**Phospholipids in human MDA-MB-231 breast cancer cells after doxycycline-induced STAT3 knockdown**

MDA-MB-231 is a triple-negative breast cancer cell line. These cells carried a STAT3 shRNA under doxycycline control, and knockdown was induced with doxycycline for five days, with uninduced cells given a salt-solution vehicle as the comparison. STAT3 is a transcription factor that, in this model, drives expression of the acyl-CoA synthetase ACSL4 and so feeds fatty acids into phospholipid synthesis. Complex lipids were profiled by reversed-phase liquid chromatography–mass spectrometry in positive ion mode.

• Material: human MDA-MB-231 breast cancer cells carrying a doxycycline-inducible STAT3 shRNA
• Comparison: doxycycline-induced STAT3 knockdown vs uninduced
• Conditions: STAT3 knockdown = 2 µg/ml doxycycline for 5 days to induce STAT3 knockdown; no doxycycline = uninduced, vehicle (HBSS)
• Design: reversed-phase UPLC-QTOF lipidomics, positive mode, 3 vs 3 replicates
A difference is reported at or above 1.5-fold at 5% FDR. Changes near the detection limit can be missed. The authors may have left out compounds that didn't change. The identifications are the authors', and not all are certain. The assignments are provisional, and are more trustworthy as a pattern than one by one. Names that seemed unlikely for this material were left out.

Of 15 compounds tested, none was higher and 4 lower in “STAT3 knockdown” than in “no doxycycline”.

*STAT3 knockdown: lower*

| name | fold change | same direction in | q |
| --- | --- | --- | --- |
| PE 36:1 | 2.3-fold | 3/3 | 0.05 |
| PC 36:1 | 1.8-fold | 3/3 | 0.0009 |
| PC 36:2 | 1.7-fold | 3/3 | 0.001 |
| PC 35:2 | 1.7-fold | 3/3 | 0.0006 |

The species that fell with knockdown are an ordinary membrane phosphatidylethanolamine and several phosphatidylcholines carrying one or two double bonds, with PE 36:1 showing the largest drop. Doxycycline on its own can impair mitochondrial translation, and there is no doxycycline-treated non-targeting control, so part of the change could come from the drug rather than from loss of STAT3.